# Positive-mode LC-MS metabolite profile of human intrahepatic biliary organoids from normal pediatric liver

Intrahepatic biliary organoids were grown from bile-duct cells isolated from histologically normal liver tissue of children, as controls for a study of biliary atresia. Organoid extracts were analysed by reversed-phase liquid chromatography coupled to high-resolution mass spectrometry in positive ion mode, which detects amino acids, vitamins, acylcarnitines, dipeptides and lysophospholipids.

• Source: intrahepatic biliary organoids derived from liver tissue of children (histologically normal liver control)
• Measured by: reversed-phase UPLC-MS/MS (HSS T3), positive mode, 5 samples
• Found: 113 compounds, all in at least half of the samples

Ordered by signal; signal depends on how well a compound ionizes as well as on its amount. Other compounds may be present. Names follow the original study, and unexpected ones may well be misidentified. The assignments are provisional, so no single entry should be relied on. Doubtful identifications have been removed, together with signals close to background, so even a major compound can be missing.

Rank,Metabolite,Seen in
1,Phenylalanine,5/5
2,Choline,5/5
3,Tyrosine,5/5
4,Arginine,5/5
5,Nicotinamide,5/5
6,Proline,5/5
7,Lysine,5/5
8,Tryptophan,5/5
9,Pyridoxine,5/5
10,Methionine,5/5
11,Glutamine,5/5
12,Histidine,5/5
13,Pantothenic acid,5/5
14,Glycerophosphocholine,5/5
15,Glutamic acid,5/5
16,Hypoxanthine,5/5
17,Carnitine,5/5
18,Creatine,5/5
19,Methionine sulfoxide,5/5
20,Thiamine,5/5
21,LPC 16:0,5/5
22,LPC 18:1,5/5
23,LPE 18:1,5/5
24,Inosine,5/5
25,LPE 18:0,5/5
26,Uracil,5/5
27,PC 18:1_20:3,5/5
28,CAR 5:0,5/5
29,LPC 18:0,5/5
30,2-Aminoadipic acid,5/5
31,LPC 16:1,5/5
32,1-Methylnicotinamide,5/5
33,Guanosine,5/5
34,LPE 22:5,5/5
35,LPE 16:0,5/5
36,LPE 20:4,5/5
37,Glutarylcarnitine,5/5
38,Sphingosine,5/5
39,Glu-Cys,5/5
40,LPE 16:1,5/5
41,N1-Acetylspermidine,5/5
42,CAR 4:0,5/5
43,CAR 3:0,5/5
44,Kynurenine,5/5
45,Leu-Gly,5/5
46,Tyr-Ala,5/5
47,Ser-Leu,5/5
48,LPC 14:0,5/5
49,LPE 20:3,5/5
50,CAR 2:0,5/5
51,AMP,5/5
52,Ser-Phe,5/5
53,Val-Gly,5/5
54,CAR 16:0,5/5
55,Ala-Leu,5/5
56,LPE 18:2,5/5
57,Ala-Phe,5/5
58,LPE 22:6,5/5
59,N-Acetyllysine,5/5
60,Ala-Ser,5/5
61,5'-Methylthioadenosine,5/5
62,Ser-Tyr,5/5
63,LPC 18:2,5/5
64,Leu-Ala,5/5
65,Deoxycarnitine,5/5
66,Cystine,5/5
67,Phe-Phe,5/5
68,LPC O-16:1,5/5
69,Leu-Ile,5/5
70,CAR 6:0,5/5
71,Leu-Phe,5/5
72,Cer 18:1;O2/16:0,4/5
73,1-Methyladenosine,5/5
74,Palmitoylethanolamide,5/5
75,Oleoyl ethanolamide,5/5
76,CAR 14:0,5/5
77,Leu-Pro,5/5
78,LPC O-16:0,5/5
79,Sphinganine,5/5
80,NAD+,5/5
81,Thr-Ile,5/5
82,Tyr-Leu,5/5
83,CAR 8:0,5/5
84,LPC 17:0,5/5
85,Pro-Ile,5/5
86,LPC 20:3,5/5
87,Thr-Phe,5/5
88,CAR 18:0,5/5
89,gamma-Glu-Val,5/5
90,Ser-Lys,4/5
91,Biotin,5/5
92,LPC 15:0,5/5
93,Phe-Ala,5/5
94,Val-Tyr,5/5
95,Riboflavin,5/5
96,Leu-Gln,5/5
97,Val-Asp,5/5
98,Ser-Arg,3/5
99,LPE O-18:0,4/5
100,Val-Gln,5/5
101,Phe-Arg,5/5
102,Phe-Gln,5/5
103,Phe-Thr,5/5
104,Phe-Asn,5/5
105,LPC O-18:0,4/5
106,FAD,4/5
107,Val-Met,3/5
108,Tyr-Tyr,5/5
109,CAR 12:0,5/5
110,Spermidine,3/5
111,UDP,4/5
112,CAR 18:1,4/5
113,Tyr-Phe,5/5

Aromatic and essential amino acids lead the list. Water-soluble vitamins and their precursors, such as choline, nicotinamide, pyridoxine, pantothenic acid and thiamine, are also prominent. All of these are culture-medium ingredients, so residual medium may contribute. Many lysophosphatidylcholines and lysophosphatidylethanolamines, together with a series of short-chain acylcarnitines, reflect membrane lipid turnover and fatty-acid handling in the cells.